Targeted negative-ion metabolites in dissolved organic matter of surface seawater over Florida Keys coral reefs

Surface seawater was collected directly over two coral reefs in the southern Florida Keys, Looe Key and Wonderland reef, as a reference for water processed by reef sponges. The water was filtered through 0.2 µm filters, and dissolved organic matter was concentrated by PPL solid-phase extraction. A panel of compounds was then quantified against authentic standards by liquid chromatography with selected reaction monitoring in negative ion mode, and values were corrected for extraction efficiency where it was 30% or higher.

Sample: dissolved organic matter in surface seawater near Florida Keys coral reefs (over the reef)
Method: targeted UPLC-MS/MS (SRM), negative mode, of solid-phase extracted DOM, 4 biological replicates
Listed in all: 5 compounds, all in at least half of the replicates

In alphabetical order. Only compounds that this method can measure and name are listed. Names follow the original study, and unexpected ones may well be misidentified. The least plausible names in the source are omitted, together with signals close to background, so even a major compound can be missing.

3-Methyl-2-oxobutanoic acid: detected in 2 of 4; 4-Hydroxybenzoic acid: detected in 3 of 4; Dihydroxyacetone phosphate or Glyceraldehyde 3-phosphate: detected in 2 of 4; Ketoleucine: detected in 2 of 4; N-Acetylglutamic acid: detected in 3 of 4.

Two of the compounds detected are branched-chain 2-oxo acids: 3-methyl-2-oxobutanoate and ketoleucine, the transamination products of valine and leucine. The method cannot tell dihydroxyacetone phosphate from glyceraldehyde 3-phosphate, so that row stands for either triose phosphate. Only a targeted panel was measured, and PPL extraction retains very polar compounds poorly, so these rows are not a full inventory of the dissolved pool.